Title: Kidney lipidome of aged versus young male C57BL/6J mice 45 days after renal ischemia-reperfusion injury

Male C57BL/6J mice aged 8 weeks or 12 months had one renal pedicle clamped for 45 minutes, and the kidneys were collected 45 days later for untargeted reverse-phase LC-MS/MS lipidomics in positive ion mode. Older mouse kidneys tend to develop tertiary lymphoid tissues after such injury. These are organized clusters of B and T cells that sustain chronic inflammation and fibrosis, while young kidneys largely recover. Cholesteryl esters are made from cholesterol and fatty acids by sterol O-acyltransferase 1 (SOAT1), an enzyme that is expressed in these lymphoid structures.

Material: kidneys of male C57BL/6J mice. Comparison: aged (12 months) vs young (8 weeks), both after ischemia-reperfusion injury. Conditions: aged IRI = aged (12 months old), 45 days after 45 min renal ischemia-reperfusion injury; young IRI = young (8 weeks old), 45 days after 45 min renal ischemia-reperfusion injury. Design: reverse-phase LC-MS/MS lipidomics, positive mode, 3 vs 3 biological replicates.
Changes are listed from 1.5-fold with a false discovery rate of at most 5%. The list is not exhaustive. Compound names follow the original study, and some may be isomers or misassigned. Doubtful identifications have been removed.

Of 115 compounds compared, 8 were higher and 5 lower in “aged IRI” than in “young IRI”.

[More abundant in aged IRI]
• CE 22:6; 3.1-fold, 3/3 agree
• CE 20:5; 2.6-fold, 3/3 agree
• CE 16:1; 2.4-fold, 3/3 agree
• CE 18:1; 2.3-fold, 3/3 agree
• CE 20:3; 1.9-fold, 3/3 agree
• CE 20:2; 1.9-fold, 3/3 agree
• CE 16:0; 1.8-fold, 3/3 agree
• PC 14:0_16:0; 1.7-fold, 3/3 agree

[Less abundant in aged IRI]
• SHexCer 18:1;O2/22:0;O; 2.4-fold, 3/3 agree
• LPC 22:6; 1.9-fold, 3/3 agree
• DG 18:0_22:6; 1.9-fold, 3/3 agree
• LPC 22:5; 1.8-fold, 3/3 agree
• DG 16:0_18:0; 1.5-fold, 3/3 agree

Most of the lipids that are higher in aged injured kidneys are cholesteryl esters, carrying saturated, monounsaturated and polyunsaturated acyl chains (16:0 through 22:6). The lower side includes lysophosphatidylcholines with 22:6 and 22:5 chains and a sulfatide, a lipid class abundant in renal tubules. Aged injured kidneys contain lymphoid infiltrates and more fibrosis, so part of the difference may reflect a change in cell composition and not only altered lipid metabolism within the same cells.